PC 18:2_18:2

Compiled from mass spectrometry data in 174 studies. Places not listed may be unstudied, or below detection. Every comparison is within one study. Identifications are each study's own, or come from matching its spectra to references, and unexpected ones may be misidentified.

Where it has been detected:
• blood serum (Homo sapiens); 16 studies
• blood plasma (Homo sapiens); 14 studies
• blood serum (Mus musculus); 13 studies
• liver (Mus musculus); 10 studies
• heart (Mus musculus); 8 studies
• feces (Mus musculus); 5 studies
• feces (Homo sapiens); 4 studies
• cecal contents (Mus musculus); 4 studies
• blood serum (Rattus norvegicus); 4 studies
• cultured cells (Candida albicans); 3 studies
• breast milk (Homo sapiens); 3 studies
• head (Drosophila melanogaster); 2 studies
• lung (Mus musculus); 2 studies
• colon (Mus musculus); 2 studies
• intestinal contents (Mus musculus); 2 studies
• skin (Mus musculus); 2 studies
• gastrocnemius muscle (Mus musculus); 2 studies
• blood plasma (Mus musculus); 2 studies
• colon contents (Mus musculus); 2 studies
• quadriceps muscle (Mus musculus); 2 studies
• brain (Mus musculus); 2 studies
• grain (Oryza sativa); 2 studies
• leaf (Amaranthus caudatus); 1 study
• seed (Amaranthus caudatus); 1 study
• leaf (Amaranthus cruentus); 1 study
• seed (Amaranthus cruentus); 1 study
• leaf (Amaranthus hypochondriacus); 1 study
• seed (Amaranthus hypochondriacus); 1 study
• whole organism (Aphis gossypii); 1 study
• seed (Arabidopsis thaliana); 1 study
• root (Arabidopsis thaliana); 1 study
• shoot (Arabidopsis thaliana); 1 study
• fruiting body (Auricularia heimuer); 1 study
• taproot (Beta vulgaris); 1 study
• jejunum (Bos grunniens); 1 study
• jejunum (Bos grunniens with Escherichia coli); 1 study
• jejunum (Bos grunniens with Escherichia coli with Pediococcus pentosaceus); 1 study
• feces (Bos taurus); 1 study
• rectal contents (Bos taurus); 1 study
• leaf (Camellia sinensis); 1 study
• blood plasma (Canis lupus familiaris); 1 study
• blood serum (Capra hircus); 1 study
• mycelium (Cytospora chrysosperma); 1 study
• kidney marrow (Danio rerio); 1 study
• whole adult (Drosophila melanogaster); 1 study
• whole body (Drosophila melanogaster); 1 study
• cultured cells (Euglena gracilis); 1 study
• feces (Felis catus); 1 study
• cecal contents (Gallus gallus); 1 study
• blood serum (Gallus gallus); 1 study
• subcutaneous adipose tissue (Gallus gallus domesticus); 1 study
• HEK293 cells (Homo sapiens); 1 study
• blood (Homo sapiens); 1 study
• nasal cavity (Homo sapiens); 1 study
• iPSC-derived brain organoids (Homo sapiens); 1 study
• colostrum (Homo sapiens); 1 study
• breast cancer xenograft (Homo sapiens with Mus musculus); 1 study
• breast cancer xenograft (Homo sapiens with Mus musculus with Gallus gallus); 1 study
• adipose tissue (Homo sapiens); 1 study
• kidney (Homo sapiens); 1 study
• breast (Homo sapiens); 1 study
• bronchial epithelial lining fluid (Homo sapiens); 1 study
• sputum (Homo sapiens); 1 study
• Ramos cells (Homo sapiens); 1 study
• saliva (Homo sapiens); 1 study
• B cells (Homo sapiens); 1 study
• B cells (Homo sapiens with Human gammaherpesvirus 4); 1 study
• skin (Homo sapiens); 1 study
• patient-derived xenograft tumor (Homo sapiens with Mus musculus); 1 study
• breast tumor (Homo sapiens); 1 study
• leukocytes (Homo sapiens); 1 study
• meningioma (Homo sapiens); 1 study
• MCF-7 cells (Homo sapiens); 1 study
• activated T cells (Homo sapiens); 1 study
• glioblastoma xenograft (Homo sapiens with Mus musculus); 1 study
• PANC-1 cells (Homo sapiens); 1 study
• pancreas (Homo sapiens); 1 study
• larva (Lysiphlebia japonica); 1 study
• pupa (Lysiphlebia japonica); 1 study
• hepatopancreas (Macrobrachium rosenbergii); 1 study
• seed (Medicago truncatula); 1 study
• Kupffer cells (Mus musculus); 1 study
• skin wound (Mus musculus); 1 study
• spleen B cells (Mus musculus); 1 study
• tear fluid (Mus musculus); 1 study
• MSIE cells (Mus musculus); 1 study
• milk (Mus musculus); 1 study
• liver tumor (Mus musculus); 1 study
• subcutaneous adipose tissue (Mus musculus); 1 study
• renal proximal tubule cells (Mus musculus); 1 study
• epididymal white adipose tissue (Mus musculus); 1 study
• skeletal muscle (Mus musculus); 1 study
• visceral white adipose tissue (Mus musculus); 1 study
• embryonic stem cells (Mus musculus); 1 study
• prostate (Mus musculus); 1 study
• placenta (Mus musculus); 1 study
• fetal serum (Mus musculus); 1 study
• cerebral cortex (Mus musculus); 1 study
• kidney (Mus musculus); 1 study
• embryonic fibroblasts (Mus musculus); 1 study
• testis (Mus musculus); 1 study
• bone marrow-derived megakaryocytes (Mus musculus); 1 study
• striatum (Mus musculus); 1 study
• colon contents (Mus musculus with Trichinella spiralis); 1 study
• left ventricle (Papio anubis); 1 study
• leaf (Piper sarmentosum); 1 study
• stem (Piper sarmentosum); 1 study
• liver (Rattus norvegicus); 1 study
• cecal content (Rattus norvegicus); 1 study
• esophagus (Rattus norvegicus); 1 study
• cardiomyocytes (Rattus norvegicus); 1 study
• intestinal contents (Salmo salar); 1 study
• blood serum (Sus scrofa); 1 study
• blood plasma (Sus scrofa); 1 study
• backfat (Sus scrofa); 1 study
• heart (Sus scrofa); 1 study
• liver (Sus scrofa); 1 study
• larva (Thitarodes xiaojinensis); 1 study
• larva (Thitarodes xiaojinensis with Ophiocordyceps sinensis); 1 study
• anther (Triticum aestivum); 1 study
• leaf (Vitis vinifera); 1 study
• berry (Vitis vinifera); 1 study
• compost (microbial community with Agaricus bisporus); 1 study
• supragingival dental plaque (microbial community with Homo sapiens); 1 study
• stinky tofu brine (microbial community with Glycine max); 1 study

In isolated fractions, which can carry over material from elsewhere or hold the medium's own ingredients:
• flight muscle, mitochondria (Drosophila melanogaster); 1 study
• cultured cells, culture medium (Rhizopus microsporus); 1 study

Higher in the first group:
• anthers of wheat (Triticum aestivum) | Zadoks stage 69 vs stage 60 | 3.2x (n=6)
• dehusked grain of Hassawi red rice (Oryza sativa) | hd4 mutant vs wild type | 2.4x (n=3)
• heart tissue of C57BL/6J mice | four weeks of swimming exercise vs sedentary | 1.6x (n=5)
• liver of mice | high-fat diet vs control diet (17 weeks), Klb floxed mice | 1.9x (n=6)
• whole bodies of the parasitoid wasp Lysiphlebia japonica dissected from cotton-melon aphids | pupae vs 3-day-old larvae | 4.8x (n=6)
• bodies (thorax and abdomen) of adult male Drosophila melanogaster (w1118CS) | high sugar diet (7 days) vs control diet, both refed with glucose | 1.7x (n=5)

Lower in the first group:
• human EDTA blood plasma from adults in HLA-identical sibling stem cell transplant pairs | transplant recipients at acute GVHD onset vs healthy sibling donors | 2.1x (n=26)
• blood serum of adult male C57BL/6J mice | high-fat diet vs standard diet, NQO1 transgenic | 1.6x (n=5)
• blood serum of 87-week-old female C57BL/6J mice | calorie restriction (fasted overnight) vs ad libitum feeding (not fasted) | 1.5x (n=8)
• blood serum of 87-week-old female C57BL/6J mice | 4 h time-restricted feeding (fasted overnight) vs ad libitum feeding (not fasted) | 1.5x (n=7)
• megakaryocytes differentiated in culture with thrombopoietin from bone marrow cells of C57BL/6J mice | day 3 vs day 1 of megakaryocyte differentiation | 2.4x (n=3)
• megakaryocytes differentiated in culture with thrombopoietin from bone marrow cells of C57BL/6J mice | day 7 vs day 1 of megakaryocyte differentiation | 3.7x (n=3)
• mid-brain segment including basal ganglia of C57BL/6 mice | postnatal day 56 vs postnatal day 21, vehicle-treated | 1.7x (n=6)
• epididymal white adipose tissue of adult male C57BL/6J mice | high-fat diet vs standard diet, wild type | 1.8x (n=5)
• heart tissue of mice | two-hit HFpEF (high-fat diet + L-NAME) vs control | 2.1x (n=3)
• kidneys of 8-month-old female C57BL/6J mice | high-fat diet vs normal control chow | 2.6x (n=3)
• liver of adult male C57BL/6J mice | high-fat diet vs standard diet, wild type | 3x (n=5)
• liver of adult male C57BL/6J mice | high-fat diet vs standard diet, NQO1 transgenic | 2.1x (n=5)
• abdominal subcutaneous adipose tissue of C57BL/6J mice | high-fat diet vs normal diet, both with vehicle | 1.7x (n=6)
• taproots of greenhouse-grown sugarbeet (Beta vulgaris) plants | storage at 12 °C vs 5 °C, both for 40 d | 1.9x (n=6)
• visceral white adipose tissue of adult male C57BL/6J mice | high-fat diet vs standard diet, wild type | 1.9x (n=5)
• visceral white adipose tissue of adult male C57BL/6J mice | high-fat diet vs standard diet, NQO1 transgenic | 2.2x (n=5)